Title: SM 40:2;O2

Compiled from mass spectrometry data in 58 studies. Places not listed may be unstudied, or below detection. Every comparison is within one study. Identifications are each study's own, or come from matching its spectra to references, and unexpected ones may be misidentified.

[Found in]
- blood plasma (Homo sapiens) [7 studies]
- blood serum (Homo sapiens) [4 studies]
- liver (Mus musculus) [3 studies]
- heart (Mus musculus) [3 studies]
- mammary epithelial cells (Bos taurus) [1 study]
- lung (Canis lupus familiaris) [1 study]
- lung (Canis lupus familiaris with Toxocara canis) [1 study]
- semen (Capra hircus) [1 study]
- kidney marrow (Danio rerio) [1 study]
- Huh7 cells (Homo sapiens) [1 study]
- HL-60 cells (Homo sapiens) [1 study]
- skeletal muscle (Homo sapiens) [1 study]
- heart left ventricle (Homo sapiens) [1 study]
- colorectal tumor (Homo sapiens) [1 study]
- neuroblastoma PDX-derived organoid cells (Homo sapiens) [1 study]
- A549 cells (Homo sapiens) [1 study]
- HCT116 cells (Homo sapiens) [1 study]
- DLD-1 cells (Homo sapiens) [1 study]
- tear fluid (Homo sapiens) [1 study]
- urine (Homo sapiens) [1 study]
- seminal plasma (Homo sapiens) [1 study]
- N/TERT-1 cells (Homo sapiens) [1 study]
- breast milk (Homo sapiens) [1 study]
- SH-SY5Y cells (Homo sapiens) [1 study]
- HepG2 cells (Homo sapiens) [1 study]
- brain organoids (Homo sapiens) [1 study]
- regulatory T cells (Homo sapiens) [1 study]
- OVCAR-8 cells (Homo sapiens) [1 study]
- 786-O cells (Homo sapiens) [1 study]
- breast cancer cell lines (Homo sapiens) [1 study]
- monocyte-derived macrophages (Homo sapiens with Mycobacterium tuberculosis) [1 study]
- intestinal contents (Larimichthys crocea) [1 study]
- striatum (Mus musculus) [1 study]
- cancer-associated adipocytes (Mus musculus) [1 study]
- gastrocnemius muscle (Mus musculus) [1 study]
- C2C12 cells (Mus musculus) [1 study]
- blood serum (Mus musculus) [1 study]
- brain (Mus musculus) [1 study]
- inner ear (Mus musculus) [1 study]
- brown adipose tissue (Mus musculus) [1 study]
- blood plasma (Mus musculus) [1 study]
- skin (Mus musculus) [1 study]
- colon contents (Mus musculus) [1 study]
- colon contents (Mus musculus with Trichinella spiralis) [1 study]
- alveolar macrophages (Mus musculus) [1 study]
- longissimus dorsi muscle (Ovis aries) [1 study]
- skeletal muscle satellite cells (Ovis aries) [1 study]

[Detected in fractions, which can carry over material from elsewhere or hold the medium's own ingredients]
- blood plasma, very-low-density lipoproteins (Homo sapiens) [1 study]
- BV-2 cells, culture medium (Mus musculus) [1 study]

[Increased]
- Trichinella spiralis infection (8 dpi) vs uninfected, in colon contents of male C57BL/6 mice: 11x (n=6)
- dry eye disease vs healthy, in human tear fluid collected on Schirmer strips: 2x (n=3)

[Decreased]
- FACS sorting vs directly pelleted, in thioglycollate-elicited peritoneal macrophages of 12-week-old C57BL/6 mice: 1.7x (n=5)